## Hepatic vein versus arterialized serum metabolites during a euglycemic insulin clamp in non-alcoholic fatty liver disease

During a euglycemic hyperinsulinemic clamp, blood was drawn at the same time from a hepatic vein and from an arterialized vessel in adults with biopsy-confirmed non-alcoholic fatty liver disease. Comparing blood that enters the splanchnic organs with blood that leaves them shows which metabolites the liver and gut take up or release. Serum polar metabolites were profiled by two-dimensional gas chromatography with time-of-flight mass spectrometry after trimethylsilyl derivatization.

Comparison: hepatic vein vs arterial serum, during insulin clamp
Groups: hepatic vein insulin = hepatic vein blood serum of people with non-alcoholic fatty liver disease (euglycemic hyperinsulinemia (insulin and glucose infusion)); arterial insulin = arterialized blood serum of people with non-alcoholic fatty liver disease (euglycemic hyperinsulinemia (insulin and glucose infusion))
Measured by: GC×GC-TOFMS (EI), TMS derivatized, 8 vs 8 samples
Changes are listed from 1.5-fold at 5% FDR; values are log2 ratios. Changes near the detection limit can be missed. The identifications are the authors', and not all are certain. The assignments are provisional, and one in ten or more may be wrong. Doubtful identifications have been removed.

Of 57 compounds compared, 1 was higher and 2 lower in “hepatic vein insulin” than in “arterial insulin”.

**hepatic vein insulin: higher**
Glutamic acid; +0.7, 8/8 agree

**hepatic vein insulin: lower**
Alanine; -0.9, 8/8 agree
Caprylic acid (tentative); -0.8, 8/8 agree

Alanine is lower in hepatic vein serum than in arterialized serum, which fits the liver's uptake of alanine as a substrate for gluconeogenesis. Glutamic acid is higher in hepatic vein serum, pointing to net release from the splanchnic bed. Lower caprylic acid, a medium-chain fatty acid, in hepatic vein serum suggests splanchnic uptake, though its identification is tentative.